**Small molecules in stems of Oldenlandia diffusa**

Oldenlandia diffusa is a slender medicinal herb of the coffee family (Rubiaceae). Stems were collected at flowering from nursery-grown plants, with each sample pooled from six plants. Freeze-dried material was extracted in aqueous methanol and measured by targeted LC-MS/MS in positive-ion mode.

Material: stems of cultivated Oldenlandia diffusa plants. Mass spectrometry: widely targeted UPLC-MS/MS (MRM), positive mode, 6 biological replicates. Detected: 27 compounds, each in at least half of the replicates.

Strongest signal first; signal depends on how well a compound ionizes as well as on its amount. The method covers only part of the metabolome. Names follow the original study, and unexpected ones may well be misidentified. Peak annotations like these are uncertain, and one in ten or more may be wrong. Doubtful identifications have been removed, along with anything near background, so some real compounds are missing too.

| rank | molecule |
| --- | --- |
| 1 | 1-Hydroxy-2-methylanthraquinone (tentative) |
| 2 | Scopoletin (tentative) |
| 3 | 1,3-Dihydroxy-2-methoxymethyl-9,10-anthraquinone (tentative) |
| 4 | Luteolin 7-glucoside (tentative) |
| 5 | Pipecolic acid |
| 6 | Betaine |
| 7 | 10-Dehydrogeniposide |
| 8 | Neochlorogenic acid |
| 9 | Choline |
| 10 | Benzoic acid |
| 11 | Spermine |
| 12 | Nicotianamine |
| 13 | Geniposide |
| 14 | Dehydroscandoside |
| 15 | Cycloartenol |
| 16 | Asperuloside |
| 17 | 4-Hydroxycinnamic acid |
| 18 | Carnitine |
| 19 | Methylasperuloside |
| 20 | Tyramine |
| 21 | Putrescine |
| 22 | Caffeylscandoside |
| 23 | Apigenin 7-glucoside (tentative) |
| 24 | N-Acetylputrescine |
| 25 | Catechin |
| 26 | Agmatine |
| 27 | 6-Methoxygeniposidic acid |

A single methylated hydroxyanthraquinone far outranks everything else in stems. Scopoletin, a second anthraquinone and luteolin 7-glucoside follow it, and iridoid glycosides such as 10-dehydrogeniposide and geniposide are also present.